# Metabolites detected in human urine from Hunner-type interstitial cystitis patients and healthy controls (HILIC, positive ion mode)

This study collected urine from patients with Hunner-type interstitial cystitis/bladder pain syndrome, an inflammatory bladder condition causing chronic pelvic pain and urinary frequency, and from healthy controls. Proteins were precipitated with cold methanol/acetonitrile, and the extracts were analysed by untargeted hydrophilic-interaction liquid chromatography coupled to high-resolution tandem mass spectrometry in positive ion mode. Identifications rely on matching mass and fragmentation spectra to authentic standards, and the list covers all participants together.

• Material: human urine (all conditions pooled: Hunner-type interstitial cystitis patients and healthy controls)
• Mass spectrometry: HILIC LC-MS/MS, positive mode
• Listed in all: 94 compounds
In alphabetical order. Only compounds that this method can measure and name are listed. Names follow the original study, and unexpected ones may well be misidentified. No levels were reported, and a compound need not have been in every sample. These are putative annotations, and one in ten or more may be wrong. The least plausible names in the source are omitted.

• 1-Methyladenosine
• 1-Methylhistidine
• 2-Aminobutyric acid
• 2-Dimethylamino-6-hydroxypurine
• 3-Hydroxybutyrylcarnitine
• 3-Methylhistamine
• 3-Methylhistidine
• 4-Pyridoxic acid
• 5'-Methylthioadenosine
• 5-Aminovaleric acid betaine
• 7-Methylguanine
• 7-Methylguanosine
• Acetaminophen glucuronide
• Acetaminophen sulfate
• ADMA
• AMP
• Androsterone glucuronide
• Asparagine
• beta-Alanine
• CAR 10:0
• CAR 2:0
• CAR 3:0
• CAR 5:0
• CAR 6:0
• CAR 6:0-DC
• Carnitine
• Carnosine
• cGMP
• Choline
• Cinnamoylglycine
• Citrulline
• Coproporphyrin I
• Cortisone
• Creatinine
• Cytidine
• Galactosylhydroxylysine
• gamma-Glu-Glu
• gamma-Glu-Val
• Glutamic acid
• Glutamine
• Glutarylcarnitine
• Guanidoacetic acid
• Histidine
• Hypoxanthine
• Indole-3-acetic acid
• Isobutyrylcarnitine
• Kynurenic acid
• Lactose
• LPC 16:0
• N-Acetylglucosamine
• N-Acetylglutamine
• N-Acetylhistidine
• N-Acetylneuraminic acid
• N-Acetylvaline
• N1-Methyl-2-pyridone-5-carboxamide
• N2,N2-Dimethylguanosine
• N4-Acetylcytidine
• N6,N6,N6-Trimethyllysine
• N6-Carbamoylthreonyladenosine
• N6-Methyllysine
• N8-Acetylspermidine
• Nicotinamide N-oxide
• p-Cresol glucuronide
• Phe-Pro
• Phenylacetylglutamine
• Phenylalanine
• Phosphoethanolamine
• Pro-Arg
• Pro-Asp
• Pro-Glu
• Pro-Hyp
• Pro-Leu
• Pro-Lys
• Pro-Pro
• Pro-Thr
• Pro-Val
• Proline
• Pseudouridine
• Saccharopine
• Salicyluric acid
• Serine
• Stachydrine
• Taurine
• Thiamine
• Tiglylglycine
• Tryptophan
• Uracil
• Urea
• Urobilin
• Urocanic acid
• Val-Leu
• Val-Pro
• Valine
• Xanthurenic acid

The identifications are dominated by small polar nitrogenous compounds typical of urine. These include short-chain acylcarnitines, modified nucleosides from RNA turnover (pseudouridine, N2,N2-dimethylguanosine, 1-methyladenosine), proline-containing dipeptides and galactosylhydroxylysine from collagen breakdown, and methylated amino acids such as ADMA and trimethyllysine. Acetaminophen glucuronide and sulfate reflect analgesic use, and stachydrine comes from the diet.